Title: Wax ester composition after 4 h of hypoxia in late-log wild-type Euglena gracilis

Euglena gracilis accumulates wax esters from its paramylon store when oxygen is scarce. Wild-type Z strain cells grown for 4 days to late-log phase were made hypoxic by stopping agitation for 4 hours and compared with aerated cells of the same age. Wax esters in the lipophilic fraction were measured by gas chromatography-mass spectrometry and named by total acid plus alcohol carbon number.

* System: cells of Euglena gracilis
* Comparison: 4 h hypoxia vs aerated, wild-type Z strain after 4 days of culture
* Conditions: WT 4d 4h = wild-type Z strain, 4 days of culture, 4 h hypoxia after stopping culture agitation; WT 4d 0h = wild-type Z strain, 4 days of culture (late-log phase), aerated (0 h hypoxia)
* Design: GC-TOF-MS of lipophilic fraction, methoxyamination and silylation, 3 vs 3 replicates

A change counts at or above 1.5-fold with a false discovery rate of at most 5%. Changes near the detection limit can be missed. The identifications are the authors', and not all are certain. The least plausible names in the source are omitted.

Of 13 compounds tested, none was higher and 4 lower in “WT 4d 4h” than in “WT 4d 0h”.

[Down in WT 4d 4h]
name	fold	replicates agreeing
WE 34:0	38×	3/3
WE 33:0	24×	3/3
WE 23:0	15×	3/3
WE 22:0	12×	3/3

Both the shortest (WE 22:0, 23:0) and longest (WE 33:0, 34:0) species fall in relative level. As total wax ester increases under hypoxia, these relative decreases need not mean lower absolute amounts.